== Metabolites detected by GC-MS in blood plasma from people with hepatitis B virus-related liver cancer ==

EDTA plasma was taken from patients with hepatocellular carcinoma arising on a background of chronic hepatitis B virus infection. The aim was to profile circulating metabolites alongside gut microbiota in this disease. Gas chromatography-mass spectrometry mainly detects small polar compounds such as amino acids, organic acids, sugars, polyols and free fatty acids after derivatization.

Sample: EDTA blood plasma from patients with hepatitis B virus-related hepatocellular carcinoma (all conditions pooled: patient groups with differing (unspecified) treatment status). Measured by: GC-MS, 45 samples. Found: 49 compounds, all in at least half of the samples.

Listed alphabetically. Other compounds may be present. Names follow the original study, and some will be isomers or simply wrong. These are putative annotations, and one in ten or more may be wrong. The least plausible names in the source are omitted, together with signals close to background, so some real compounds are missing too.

1,5-Anhydroglucitol: detected in 43 of 45; 2-Aminobutyric acid; 2-Hydroxy-3-methylbutyric acid; 2-Hydroxybutyric acid; 3-Hydroxybutyric acid; 4-Hydroxyproline: detected in 44 of 45; Alanine; alpha-Tocopherol: detected in 38 of 45; Arabitol: detected in 41 of 45; Citric acid; Creatine; Cysteine; Erythritol: detected in 34 of 45; Fumaric acid: detected in 23 of 45; Galactose; Glucose; Glutamic acid; Glycine; Glycolic acid: detected in 44 of 45; Hydroxyphenyllactic acid; Isoleucine.
Lactic acid; Lauric acid; Leucine; Lysine; Methionine; MG 16:0; MG 18:0; myo-Inositol; Myristic acid: detected in 30 of 45; Oleic acid: detected in 41 of 45; Ornithine; Palmitic acid; Phenylalanine; Phenyllactic acid: detected in 24 of 45; Phosphate; Pipecolic acid; Proline; Pseudouridine: detected in 31 of 45; Pyroglutamic acid; Sarcosine: detected in 40 of 45; Serine.
Sorbitol: detected in 33 of 45; Stearic acid; Succinic acid; Threonine; Tryptophan; Tyrosine; Uric acid.

The detected set is typical of derivatized plasma: amino acids, glycolysis and citric acid cycle intermediates, ketone bodies, sugars and polyols, and saturated and monounsaturated fatty acids. The patients may have differed in treatment status.